Title: N-Methylalanine

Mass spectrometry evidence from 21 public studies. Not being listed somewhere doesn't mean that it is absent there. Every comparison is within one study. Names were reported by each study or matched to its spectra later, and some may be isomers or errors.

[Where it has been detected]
blood plasma (Homo sapiens) — 4 studies
feces (Mus musculus) — 4 studies
head (Drosophila melanogaster) — 2 studies
feces (Homo sapiens) — 2 studies
quadriceps muscle (Mus musculus) — 2 studies
whole body (Drosophila melanogaster) — 1 study
feces (Felis catus) — 1 study
urine (Homo sapiens) — 1 study
glioblastoma xenograft (Homo sapiens with Mus musculus) — 1 study
cecal contents (Mus musculus) — 1 study
gastrocnemius muscle (Mus musculus) — 1 study
lens (Mus musculus) — 1 study
striatum (Mus musculus) — 1 study
cecal content (Rattus norvegicus) — 1 study
blood serum (Rattus norvegicus) — 1 study
heart (Sus scrofa) — 1 study

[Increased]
transplant recipients at acute GVHD onset vs healthy sibling donors, in human EDTA blood plasma from adults in HLA-identical sibling stem cell transplant pairs: 1.6x (n=26)

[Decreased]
antibiotic cocktail (3 days) vs untreated, in faeces of 8-week-old male C57BL/6 mice: quantified only in untreated (n=38)
antibiotic treatment vs untreated, in feces of female C57BL/6J mice: quantified only in control (n=8)